Hindgut metabolites of honey bees colonized with a core community lacking Snodgrassella

Gnotobiotic worker bees were colonized either with a defined core gut community or with the same community minus its Snodgrassella strains. Snodgrassella lines the ileum wall and respires oxygen there. Hindguts were collected a week after colonization and profiled by gas chromatography–mass spectrometry.

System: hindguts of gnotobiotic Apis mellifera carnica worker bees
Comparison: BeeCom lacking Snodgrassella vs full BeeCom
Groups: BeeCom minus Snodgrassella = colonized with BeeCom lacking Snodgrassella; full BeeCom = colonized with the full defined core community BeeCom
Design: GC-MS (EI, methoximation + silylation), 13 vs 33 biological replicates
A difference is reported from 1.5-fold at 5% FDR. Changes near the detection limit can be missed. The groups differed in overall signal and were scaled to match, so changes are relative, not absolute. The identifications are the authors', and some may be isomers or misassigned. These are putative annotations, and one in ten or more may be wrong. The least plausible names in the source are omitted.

Of 78 compounds compared, 3 were higher and 3 lower in “BeeCom minus Snodgrassella” than in “full BeeCom”.

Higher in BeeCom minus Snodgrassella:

| Metabolite | Fold | Replicates agreeing |
| --- | --- | --- |
| Aspartic acid | 2.5-fold | 11/13 |
| 3-Hydroxy-3-methylglutaric acid | 1.9-fold | 12/13 |
| Asparagine | 1.9-fold | 12/13 |

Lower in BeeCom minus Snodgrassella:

| Compound | Fold | Replicates agreeing |
| --- | --- | --- |
| Tyramine | 7.2-fold | 13/13 |
| Alanine | 1.6-fold | 12/13 |
| Kynurenic acid | 1.5-fold | 11/13 |

Tyramine shows the largest change and is lower when Snodgrassella is missing. Aspartic acid and asparagine are higher. Few metabolites differ overall.